== PC O-38:7 ==

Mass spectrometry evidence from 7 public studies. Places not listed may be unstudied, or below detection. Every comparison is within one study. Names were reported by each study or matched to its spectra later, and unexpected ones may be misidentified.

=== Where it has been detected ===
  colorectal tumor (Homo sapiens) [1 study]
  neuroblastoma PDX-derived organoid cells (Homo sapiens) [1 study]
  blood serum (Homo sapiens) [1 study]
  gastrocnemius muscle (Mus musculus) [1 study]
  spleen B cells (Mus musculus) [1 study]
  heart (Mus musculus) [1 study]
  alveolar macrophages (Mus musculus) [1 study]